Metabolites in skeletal muscle of wild-type mice fed standard chow (1 to 292 of 584)

Skeletal muscle was taken from adult male wild-type C57BL/6J mice kept on standard rodent chow. The animals were fasted for 24 hours and then refed for 3 hours before tissue collection. Extracts were profiled by untargeted liquid chromatography–tandem mass spectrometry, covering amino acids, energy metabolites, carnitines and many lipid classes. These mice served as littermate controls for a line overexpressing the antioxidant enzyme NQO1.

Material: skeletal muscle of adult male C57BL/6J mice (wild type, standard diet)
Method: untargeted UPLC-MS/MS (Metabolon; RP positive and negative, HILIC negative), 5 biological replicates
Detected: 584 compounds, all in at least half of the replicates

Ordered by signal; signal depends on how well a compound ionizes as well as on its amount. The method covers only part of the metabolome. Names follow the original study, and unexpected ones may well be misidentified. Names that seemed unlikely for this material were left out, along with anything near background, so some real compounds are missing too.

| rank | metabolite | detected in |
| --- | --- | --- |
| 1 | Creatine | 5/5 |
| 2 | Lactic acid | 5/5 |
| 3 | Anserine | 5/5 |
| 4 | Carnosine | 5/5 |
| 5 | Phosphate | 5/5 |
| 6 | Taurine | 5/5 |
| 7 | Palmitic acid | 5/5 |
| 8 | Proline | 5/5 |
| 9 | CAR 2:0 | 5/5 |
| 10 | Stearic acid | 5/5 |
| 11 | Oleic acid or Vaccenic acid | 5/5 |
| 12 | Alanine | 5/5 |
| 13 | Glutamine | 5/5 |
| 14 | Linoleic acid | 5/5 |
| 15 | Glutamic acid | 5/5 |
| 16 | Carnitine | 5/5 |
| 17 | Creatinine | 5/5 |
| 18 | PC 16:0_22:6 | 5/5 |
| 19 | IMP | 5/5 |
| 20 | CAR 18:1 | 5/5 |
| 21 | Threonine | 5/5 |
| 22 | PC 16:0_18:2 | 5/5 |
| 23 | PC 16:0_20:4 | 5/5 |
| 24 | Methionine | 5/5 |
| 25 | Glucose | 5/5 |
| 26 | Lysine | 5/5 |
| 27 | PC 16:0_18:1 | 5/5 |
| 28 | Phenylalanine | 5/5 |
| 29 | Choline | 5/5 |
| 30 | CAR 16:0 | 5/5 |
| 31 | Inosine | 5/5 |
| 32 | Threonic acid | 5/5 |
| 33 | Valine | 5/5 |
| 34 | Leucine | 5/5 |
| 35 | Nicotinamide | 5/5 |
| 36 | Isoleucine | 5/5 |
| 37 | Betaine | 5/5 |
| 38 | CAR 18:2 | 5/5 |
| 39 | Hydroxyproline | 5/5 |
| 40 | Palmitoleic acid | 5/5 |
| 41 | Serine | 5/5 |
| 42 | Arginine | 5/5 |
| 43 | Citrulline | 5/5 |
| 44 | Glyceric acid | 5/5 |
| 45 | PC 16:0_16:1 | 5/5 |
| 46 | CAR 16:1 | 5/5 |
| 47 | Glycine | 5/5 |
| 48 | Aspartic acid | 5/5 |
| 49 | Urea | 5/5 |
| 50 | 5-Aminovaleric acid betaine | 5/5 |
| 51 | Malic acid | 5/5 |
| 52 | Glutathione | 5/5 |
| 53 | MG 18:2 | 5/5 |
| 54 | MG 16:0 | 5/5 |
| 55 | Glycerophosphocholine | 5/5 |
| 56 | CAR 14:1 | 5/5 |
| 57 | Citric acid | 5/5 |
| 58 | CAR 14:0 | 5/5 |
| 59 | Fumaric acid | 5/5 |
| 60 | Tyrosine | 5/5 |
| 61 | PC 18:0_18:2 | 5/5 |
| 62 | Deoxycarnitine | 5/5 |
| 63 | N6,N6,N6-Trimethyllysine | 5/5 |
| 64 | Maltose | 5/5 |
| 65 | MG 18:1 | 5/5 |
| 66 | CAR 4:0 | 5/5 |
| 67 | PC 18:2_20:4 | 5/5 |
| 68 | PC 18:0_22:6 | 5/5 |
| 69 | Asparagine | 5/5 |
| 70 | Methyl phosphate | 5/5 |
| 71 | CAR 18:1;OH | 5/5 |
| 72 | CAR 18:0 | 5/5 |
| 73 | SM 18:1;O2/18:0 | 5/5 |
| 74 | LPC 16:0 | 5/5 |
| 75 | Uridine | 5/5 |
| 76 | CAR 4:0;OH | 5/5 |
| 77 | Arachidonic acid | 5/5 |
| 78 | PC 18:0_20:4 | 5/5 |
| 79 | PC 16:0_16:0 | 5/5 |
| 80 | Myristic acid | 5/5 |
| 81 | PC 18:2_18:2 | 5/5 |
| 82 | PC 16:0_20:3 | 5/5 |
| 83 | N-Acetylaspartic acid | 5/5 |
| 84 | AMP | 5/5 |
| 85 | Histamine | 5/5 |
| 86 | PC 18:1_18:2 | 5/5 |
| 87 | Pyruvic acid | 5/5 |
| 88 | Cytidine | 5/5 |
| 89 | FA 18:3 | 5/5 |
| 90 | PE 16:0_22:6 | 5/5 |
| 91 | Maltotriose | 5/5 |
| 92 | Sulfate | 5/5 |
| 93 | Tryptophan | 5/5 |
| 94 | beta-Alanine | 5/5 |
| 95 | 3-Hydroxyisovalerylcarnitine | 5/5 |
| 96 | Docosahexaenoic acid | 5/5 |
| 97 | CAR 20:1 | 5/5 |
| 98 | PE 18:0_22:6 | 5/5 |
| 99 | PC 18:1_22:6 | 5/5 |
| 100 | GMP | 5/5 |
| 101 | Succinic acid | 5/5 |
| 102 | 5'-Methylthioadenosine | 5/5 |
| 103 | Cer 18:1;O2/18:0 | 5/5 |
| 104 | CAR 16:0;OH | 5/5 |
| 105 | Pantothenic acid | 5/5 |
| 106 | DG 18:1_18:2 | 5/5 |
| 107 | PC 14:0_16:0 | 5/5 |
| 108 | 2-Hydroxy-3-methylbutyric acid | 5/5 |
| 109 | Histidine | 5/5 |
| 110 | SM 34:1;O2 | 5/5 |
| 111 | CAR 20:2 | 5/5 |
| 112 | Erythronic acid | 5/5 |
| 113 | Ornithine | 5/5 |
| 114 | Phosphocholine | 5/5 |
| 115 | Glutathione disulfide | 5/5 |
| 116 | FA 20:1 | 5/5 |
| 117 | Cholesterol | 5/5 |
| 118 | Dehydroascorbic acid | 5/5 |
| 119 | LPC 18:0 | 5/5 |
| 120 | MG 16:1 | 5/5 |
| 121 | FA 22:5 | 5/5 |
| 122 | CAR 12:0 | 5/5 |
| 123 | PI 18:0_20:4 | 5/5 |
| 124 | Pipecolic acid | 5/5 |
| 125 | 2,3-Dihydroxybutyric acid | 5/5 |
| 126 | Pentadecanoic acid | 5/5 |
| 127 | N-Acetylaspartylglutamic acid | 5/5 |
| 128 | Dimethylglycine | 5/5 |
| 129 | Ascorbic acid | 5/5 |
| 130 | 2-Oxoglutaric acid | 5/5 |
| 131 | Allantoin | 5/5 |
| 132 | CMP | 5/5 |
| 133 | CAR 3:0 | 5/5 |
| 134 | CAR 10:0;OH | 5/5 |
| 135 | Ergothioneine | 5/5 |
| 136 | Adenosine | 5/5 |
| 137 | CAR 20:4 | 5/5 |
| 138 | CAR 6:0 | 5/5 |
| 139 | Heptadecanoic acid | 5/5 |
| 140 | CAR 8:0 | 5/5 |
| 141 | PE 18:1_22:6 | 5/5 |
| 142 | PC 14:0_20:4 | 5/5 |
| 143 | PC 18:0_18:1 | 5/5 |
| 144 | 1-Methylhistidine | 5/5 |
| 145 | DG 16:0_18:2 | 5/5 |
| 146 | FA 20:3 | 5/5 |
| 147 | Arachidic acid | 5/5 |
| 148 | MG 22:6 | 5/5 |
| 149 | Stearoyl ethanolamide | 5/5 |
| 150 | 2,4-Dihydroxybutanoic acid | 5/5 |
| 151 | Palmitoylethanolamide | 5/5 |
| 152 | CAR 5:0 | 5/5 |
| 153 | 2-Hydroxybutyric acid or 2-Hydroxyisobutyric acid | 5/5 |
| 154 | PE 18:0_20:4 | 5/5 |
| 155 | CAR 18:3 | 5/5 |
| 156 | Lauric acid | 5/5 |
| 157 | CAR 10:1 | 5/5 |
| 158 | Mannitol or Sorbitol | 5/5 |
| 159 | MG 20:4 | 5/5 |
| 160 | ADP | 5/5 |
| 161 | CAR 12:1 | 5/5 |
| 162 | Ribonic acid | 5/5 |
| 163 | Hypoxanthine | 5/5 |
| 164 | Ribulonic acid or Xylulonic acid or Lyxonic acid | 5/5 |
| 165 | FA 22:4 | 5/5 |
| 166 | UMP | 5/5 |
| 167 | LPC 18:2 | 5/5 |
| 168 | DG 34:3 | 5/5 |
| 169 | DG 18:2_18:2 | 5/5 |
| 170 | FA 16:2 | 5/5 |
| 171 | alpha-Tocopherol | 5/5 |
| 172 | 1-Methylhistamine | 5/5 |
| 173 | Adenine | 5/5 |
| 174 | Galactonic acid | 5/5 |
| 175 | N1-Methyl-4-pyridone-3-carboxamide | 5/5 |
| 176 | Methionine sulfoxide | 5/5 |
| 177 | Xanthine | 5/5 |
| 178 | Pyroglutamic acid | 5/5 |
| 179 | LPC 18:1 | 5/5 |
| 180 | CAR 3:0;DC | 5/5 |
| 181 | N6-Carboxymethyllysine | 5/5 |
| 182 | PG 16:0_18:1 | 5/5 |
| 183 | NAD+ | 5/5 |
| 184 | Maltotetraose | 5/5 |
| 185 | CAR 20:3 | 5/5 |
| 186 | PC 18:2_18:3 | 5/5 |
| 187 | Cer 18:2;O2/18:0 | 5/5 |
| 188 | Glycerol | 5/5 |
| 189 | 1,5-Anhydroglucitol | 5/5 |
| 190 | Isocitric acid | 5/5 |
| 191 | Nicotinic acid | 5/5 |
| 192 | Arabonic acid or Xylonic acid | 5/5 |
| 193 | CAR 10:0 | 5/5 |
| 194 | Thioproline | 5/5 |
| 195 | FA 17:1 | 5/5 |
| 196 | Galactitol | 5/5 |
| 197 | SM 18:1;O2/24:1 or SM 18:2;O2/24:0 | 5/5 |
| 198 | PE 18:0_18:2 | 5/5 |
| 199 | LPE 18:0 | 5/5 |
| 200 | Guanosine | 5/5 |
| 201 | Gulonic acid | 5/5 |
| 202 | Heme | 5/5 |
| 203 | Urocanic acid | 5/5 |
| 204 | cis-Urocanic acid | 5/5 |
| 205 | LPC 20:4 | 5/5 |
| 206 | Glycerophosphoglycerol | 5/5 |
| 207 | Cysteine | 5/5 |
| 208 | DG 18:1_18:1 | 5/5 |
| 209 | Succinylcarnitine | 5/5 |
| 210 | Methylmalonic acid | 5/5 |
| 211 | DG 18:2_18:3 | 5/5 |
| 212 | PE 16:0_20:4 | 5/5 |
| 213 | 3-Hydroxy-3-methylglutaric acid | 5/5 |
| 214 | 3-Methyl-2-oxobutanoic acid | 5/5 |
| 215 | 3-Hydroxyisobutyric acid | 5/5 |
| 216 | Mannonic acid | 5/5 |
| 217 | MG 14:0 | 5/5 |
| 218 | Aconitic acid | 5/5 |
| 219 | Hypotaurine | 5/5 |
| 220 | Glycerophosphoethanolamine | 5/5 |
| 221 | PE 16:0_18:2 | 5/5 |
| 222 | Dihydroxyacetone phosphate | 5/5 |
| 223 | PC 16:1_18:3 | 5/5 |
| 224 | Pantetheine 4'-phosphate | 5/5 |
| 225 | LPC 16:1 | 5/5 |
| 226 | N6-Methyllysine | 5/5 |
| 227 | 13-HODE or 9-HODE | 5/5 |
| 228 | Stachydrine | 5/5 |
| 229 | Phosphoethanolamine | 5/5 |
| 230 | N-Glycolylneuraminic acid | 5/5 |
| 231 | Deoxycytidine | 5/5 |
| 232 | N-Acetylalanine | 5/5 |
| 233 | 4-Hydroxyphenyllactic acid | 5/5 |
| 234 | Uric acid | 5/5 |
| 235 | 3-Phosphoglyceric acid | 5/5 |
| 236 | PE 18:1_18:2 | 5/5 |
| 237 | N-Acetylserine | 5/5 |
| 238 | PE P-16:0/20:4 | 5/5 |
| 239 | N-Acetylthreonine | 5/5 |
| 240 | LPI 18:0 | 5/5 |
| 241 | PS 18:0_20:4 | 5/5 |
| 242 | PC P-16:0/18:2 | 5/5 |
| 243 | SM 18:1;O2/22:0 | 5/5 |
| 244 | FA 14:2 | 5/5 |
| 245 | CAR 17:0 | 5/5 |
| 246 | Cer 18:1;O2/16:0 | 5/5 |
| 247 | N6,N6-Dimethyllysine | 5/5 |
| 248 | SM 18:1;O2/18:1 or SM 18:2;O2/18:0 | 5/5 |
| 249 | 2-Hydroxyglutaric acid | 5/5 |
| 250 | PC P-16:0/20:4 | 5/5 |
| 251 | Trimethylamine N-oxide | 5/5 |
| 252 | Ketoleucine | 5/5 |
| 253 | PC P-16:0/16:0 | 5/5 |
| 254 | CAR 20:0 | 5/5 |
| 255 | PE P-18:1/18:1 | 5/5 |
| 256 | PS 18:0_18:1 | 5/5 |
| 257 | DG 16:0_22:6 | 5/5 |
| 258 | EPA | 5/5 |
| 259 | Ethylmalonic acid | 5/5 |
| 260 | 3-Hydroxybutyric acid | 5/5 |
| 261 | FA 19:1 | 5/5 |
| 262 | Mead acid | 5/5 |
| 263 | LPE 16:0 | 5/5 |
| 264 | Gluconic acid | 5/5 |
| 265 | CAR 15:0 | 5/5 |
| 266 | CAR 22:6 | 5/5 |
| 267 | Oleoyl ethanolamide | 5/5 |
| 268 | Nonadecanoic acid | 5/5 |
| 269 | DG 16:0_18:1 | 5/5 |
| 270 | Guanidoacetic acid | 5/5 |
| 271 | 4-Guanidinobutanoic acid | 5/5 |
| 272 | SM 35:1;O2 | 5/5 |
| 273 | SM 18:2;O2/16:0 or SM 18:1;O2/16:1 | 5/5 |
| 274 | PE P-16:0/18:1 | 5/5 |
| 275 | N-Acetylglutamic acid | 5/5 |
| 276 | PI 18:1_20:4 | 5/5 |
| 277 | PG 16:0_18:2 | 5/5 |
| 278 | N-Acetyltaurine | 5/5 |
| 279 | S-Adenosylmethionine | 5/5 |
| 280 | S-Adenosylhomocysteine | 5/5 |
| 281 | PC 16:0_18:0 | 5/5 |
| 282 | MG 18:3 | 5/5 |
| 283 | PE 16:0_18:1 | 5/5 |
| 284 | PC P-16:0/18:1 | 5/5 |
| 285 | DG 16:1_18:1 | 5/5 |
| 286 | DG 18:2_22:6 | 5/5 |
| 287 | DG 18:1_20:4 | 5/5 |
| 288 | 3-Methyl-2-oxovaleric acid | 5/5 |
| 289 | LPE 18:1 | 5/5 |
| 290 | SM 18:0;O2/16:0 | 5/5 |
| 291 | N,N-Dimethylalanine | 3/5 |
| 292 | N-Acetylmethionine | 5/5 |

Creatine and lactate lead the list, followed by the histidine dipeptides anserine and carnosine, and then phosphate and taurine. This mix matches the energy-buffering and pH-buffering chemistry of contracting muscle. Acetylcarnitine and long-chain acylcarnitines also rank high, consistent with active fatty acid oxidation.